== Polar metabolites in rosette leaves of soil-grown Arabidopsis thaliana Col-0 without added salt ==

Rosette leaves were harvested from Arabidopsis thaliana Col-0 plants grown in potting soil in a greenhouse and irrigated with diluted Hoagland nutrient solution without added NaCl. These plants are the untreated controls of a salt-acclimation experiment. Polar metabolites were extracted with hot methanol/chloroform, derivatized and profiled by gas chromatography–time-of-flight mass spectrometry.

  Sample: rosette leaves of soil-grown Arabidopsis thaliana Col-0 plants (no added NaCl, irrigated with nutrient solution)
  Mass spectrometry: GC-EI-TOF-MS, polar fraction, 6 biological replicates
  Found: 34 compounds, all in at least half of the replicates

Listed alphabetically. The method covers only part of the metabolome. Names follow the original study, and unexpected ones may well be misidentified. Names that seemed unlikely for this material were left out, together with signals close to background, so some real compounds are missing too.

  Aspartic acid
  cis-Aconitic acid
  Citric acid
  Dehydroascorbic acid
  Erythronic acid
  Ethanolamine
  Fructose
  Fumaric acid
  GABA
  Galactinol
  Galactose
  Glucose
  Glutamic acid
  Glyceric acid
  Glycerol
  Glycine
  Glycolic acid
  Malic acid
  myo-Inositol
  Nicotinic acid
  Palmitic acid
  Phenylalanine
  Phosphate
  Proline
  Putrescine
  Raffinose
  Spermidine
  Stearic acid
  Succinic acid
  Sucrose
  Threonic acid
  Threonine
  Trehalose
  Valine

The list covers core central metabolism: tricarboxylic acid cycle intermediates (citrate, cis-aconitate, succinate, fumarate, malate), soluble sugars (glucose, fructose, sucrose), amino acids, polyamines, and raffinose with its precursor galactinol. Palmitic and stearic acids are free fatty acids that carry over into the polar fraction.